## PS 18:1_22:6

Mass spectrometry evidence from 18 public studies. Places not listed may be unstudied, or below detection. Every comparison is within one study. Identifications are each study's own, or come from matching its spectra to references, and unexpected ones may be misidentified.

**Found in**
brain (Mus musculus) [4 studies]
heart (Mus musculus) [2 studies]
AGS cells (Homo sapiens) [1 study]
786-O xenograft tumor (Homo sapiens with Mus musculus) [1 study]
cerebral cortex (Homo sapiens) [1 study]
striatum (Mus musculus) [1 study]
medial prefrontal cortex (Mus musculus) [1 study]
skin wound (Mus musculus) [1 study]
skin (Mus musculus) [1 study]
kidney (Mus musculus) [1 study]
eye (Mus musculus) [1 study]
cerebral cortex (Mus musculus) [1 study]
hippocampus (Mus musculus) [1 study]
skeletal muscle satellite cells (Ovis aries) [1 study]
abdominal subcutaneous adipose tissue (Sus scrofa) [1 study]
perivascular adipose tissue (Sus scrofa) [1 study]
mesenteric adipose tissue (Sus scrofa) [1 study]
epicardial adipose tissue (Sus scrofa) [1 study]
omental adipose tissue (Sus scrofa) [1 study]
subcutaneous adipose tissue (Sus scrofa) [1 study]
intermuscular adipose tissue (Sus scrofa) [1 study]
mammary adipose tissue (Sus scrofa) [1 study]
pericardial adipose tissue (Sus scrofa) [1 study]
perirenal adipose tissue (Sus scrofa) [1 study]
retroperitoneal adipose tissue (Sus scrofa) [1 study]
spleen-associated adipose tissue (Sus scrofa) [1 study]

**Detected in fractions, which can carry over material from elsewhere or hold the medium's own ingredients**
brain, synaptic junctions (Mus musculus) [1 study]
brain, crude synaptosomal fraction (Rattus norvegicus) [1 study]
brain, synaptosomes (Rattus norvegicus) [1 study]
brain, synaptic junctions (Rattus norvegicus) [1 study]

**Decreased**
ischemia-reperfusion injury (45 days) vs uninjured, young mice, in kidneys of male C57BL/6J mice: 1.5× (n=3)
ischemia-reperfusion injury (45 days) vs uninjured, aged mice, in kidneys of male C57BL/6J mice: 1.8× (n=3)
insulin adipogenic induction vs uninduced, in cultured skeletal muscle satellite cells isolated from longissimus dorsi of 1-day-old Hu sheep: 1.6× (n=6)